## TG 22:5_32:1

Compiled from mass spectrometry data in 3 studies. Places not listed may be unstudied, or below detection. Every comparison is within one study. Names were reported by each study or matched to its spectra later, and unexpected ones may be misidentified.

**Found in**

• blood serum (Homo sapiens) — 1 study
• breast cancer cell lines (Homo sapiens) — 1 study
• EO771 cells (Mus musculus) — 1 study

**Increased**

• mouse EO771 breast cancer cells | palmitoleic acid (5 µM, 2 days) vs DMSO | 5.5-fold (n=3)